Nasal mucus metabolites by GC-MS in chronic rhinosinusitis patients with and without olfactory dysfunction

Nasal mucus was collected with a sponge placed for ten minutes in the middle meatus of adults with chronic rhinosinusitis, then eluted by centrifugation. Smell was measured with the Sniffin' Sticks test, which combines odour threshold, discrimination and identification into one score. Patients scoring below the normal cut-off (hyposmia or functional anosmia) were compared with patients of similar age and sex whose olfaction was normal. None had taken antibiotics, corticosteroids, antihistamines or leukotriene antagonists in the month before sampling.

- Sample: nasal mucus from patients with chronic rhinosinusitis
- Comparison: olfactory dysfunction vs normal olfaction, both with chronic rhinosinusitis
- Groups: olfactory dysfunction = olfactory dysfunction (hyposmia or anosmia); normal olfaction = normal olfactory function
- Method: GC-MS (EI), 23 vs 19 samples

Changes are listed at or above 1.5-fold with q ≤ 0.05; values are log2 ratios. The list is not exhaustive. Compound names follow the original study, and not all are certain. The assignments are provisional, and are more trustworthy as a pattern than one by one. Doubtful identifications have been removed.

Of 85 compounds compared, 1 was higher and none lower in “olfactory dysfunction” than in “normal olfaction”.

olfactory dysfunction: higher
metabolite	log2 fold change	replicates agreeing
Uric acid	+1.2	19/23

Uric acid is the end product of purine breakdown in humans and can act as a danger signal released by injured cells. Airway mucus also carries plasma exudate, so differences in mucosal leakiness between patients may contribute to its level.